Title: Metabolite changes between 28 and 42 days after flowering in Oryza sativa japonica cv. Nipponbare grains, negative-mode LC-MS

Nipponbare rice grains were compared at 42 and 28 days after flowering. By 28 days the grain has largely finished filling and is drying down; by 42 days it is mature and entering dormancy. Lyophilized grain was extracted with methanol and profiled by reverse-phase UHPLC-QTOF MS in negative ion mode.

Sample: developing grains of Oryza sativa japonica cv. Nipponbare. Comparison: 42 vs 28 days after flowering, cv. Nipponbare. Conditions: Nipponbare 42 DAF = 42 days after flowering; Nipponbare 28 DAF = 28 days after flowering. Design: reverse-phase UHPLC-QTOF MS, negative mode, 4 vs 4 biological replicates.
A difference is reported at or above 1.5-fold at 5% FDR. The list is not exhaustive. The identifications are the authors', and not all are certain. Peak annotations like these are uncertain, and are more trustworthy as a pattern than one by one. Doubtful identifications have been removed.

Of 61 compounds tested, none was higher and 8 lower in “Nipponbare 42 DAF” than in “Nipponbare 28 DAF”.

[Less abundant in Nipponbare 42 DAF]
3-O-Feruloylquinic acid: 4.3-fold, 4/4 agree, q=0.01; 1-O-Sinapoyl-beta-D-glucose: 4.1-fold, 4/4 agree, q=0.04; N-Acetylglutamic acid: 2.4-fold, 4/4 agree, q=0.0002; Malic acid: 2.4-fold, 4/4 agree, q=0.001; Gluconic acid: 2.1-fold, 4/4 agree, q=0.03; Succinic acid: 1.7-fold, 4/4 agree, q=0.02; Salicylic acid 2-O-glucoside: 1.6-fold, 4/4 agree, q=0.002; Protocatechuic acid O-hexoside: 1.6-fold, 4/4 agree, q=0.0009.

Eight compounds pass the test over this late interval, all of them lower at 42 days. They include hydroxycinnamate esters (3-O-feruloylquinic acid, 1-O-sinapoylglucose), organic acids (malate, succinate, gluconate) and N-acetylglutamate.